**Salicyluric acid**

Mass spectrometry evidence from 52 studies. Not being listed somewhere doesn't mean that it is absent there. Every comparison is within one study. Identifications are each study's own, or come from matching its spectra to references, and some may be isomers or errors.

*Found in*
blood plasma (Homo sapiens) — 16 studies
blood serum (Homo sapiens) — 12 studies
urine (Homo sapiens) — 11 studies
blood serum (Mus musculus) — 3 studies
breast milk (Homo sapiens) — 2 studies
blood plasma (Bos taurus) — 1 study
colostrum (Homo sapiens) — 1 study
feces (Homo sapiens) — 1 study
meconium (Homo sapiens) — 1 study
colon contents (Mus musculus) — 1 study
blood plasma (Mus musculus) — 1 study
placenta (Mus musculus) — 1 study
fetal serum (Mus musculus) — 1 study
liver (Mus musculus) — 1 study
cecal content (Rattus norvegicus) — 1 study
blood serum (Rattus norvegicus) — 1 study
blood serum (Sus scrofa) — 1 study
heart (Sus scrofa) — 1 study

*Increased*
blood serum of 7-week-old female C57BL/6 mice; Charles River (hyperparasitemia-susceptible) vs Jackson (resistant) vendor mice: 2.6× (n=6)